== Lipid species detected in naive mouse splenic CD8+ T cells (positive-mode lipidomics) ==

CD8+ T cells were isolated from the spleens of C57BL/6J mice by negative selection and extracted immediately, before any stimulation. The chloroform phase of the extract was separated by reversed-phase liquid chromatography and analysed by mass spectrometry in positive ion mode, which favours choline-containing lipids such as phosphatidylcholines and sphingomyelins.

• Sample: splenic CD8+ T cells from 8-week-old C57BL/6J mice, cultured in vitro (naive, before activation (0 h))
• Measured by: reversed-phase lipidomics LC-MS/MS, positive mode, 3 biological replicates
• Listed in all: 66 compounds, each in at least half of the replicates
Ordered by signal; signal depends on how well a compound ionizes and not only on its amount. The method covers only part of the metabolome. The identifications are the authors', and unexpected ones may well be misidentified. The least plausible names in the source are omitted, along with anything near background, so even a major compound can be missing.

• PC 38:4
• PC 32:0
• PC 34:1
• PC 38:6
• PC 38:5
• PC 34:2
• PC 40:6
• SM 34:1
• PC 36:3
• PE 38:4
• PC 36:2
• PC 34:0
• PC O-36:4
• PC O-38:5
• PC 30:0
• SM 42:2
• PC 38:3
• PC 36:1
• PC O-34:1
• PC 36:4
• PE O-16:1_20:4
• PE O-16:1_22:6
• SM 36:1
• PC 40:4
• PC O-32:0
• PE O-18:1_20:4
• SM 38:1
• PC 32:1
• SM 40:1
• PC 36:5
• PE 18:0_22:6
• PC O-38:4
• PE 36:2
• PE 16:0_22:6
• PC O-16:0/22:6
• PC 32:2
• SM 34:0
• Coenzyme Q9
• PC 34:3
• SM 42:1
• PC O-34:2
• PE 38:3
• PE O-16:1_22:5
• PC O-34:0
• PE 18:1_22:6
• PE 16:0_18:1
• PE 18:0_18:1
• SM 40:2
• PC O-36:2
• CAR 16:0
• SM 34:2
• PC 36:0
• PC O-32:1
• PE O-16:1_18:1
• LPE 18:0
• LPC O-16:0
• SM 32:1
• PE 18:0_22:5; detected in 2 of 3
• PE 16:0_18:0
• PC O-36:1
• Sphingosine
• LPC O-18:0
• LPE 16:0
• PE 16:0_16:1
• PE 18:0_20:3
• Cer 34:0;O2

Phosphatidylcholines dominate the signal, with polyunsaturated species such as PC 38:4, PC 38:6, PC 38:5 and PC 40:6 near the top alongside PC 32:0 and PC 34:1, and SM 34:1 is the leading sphingomyelin. Ranks reflect signal intensity, which depends on how well each class ionises, so they are not a direct measure of relative amounts.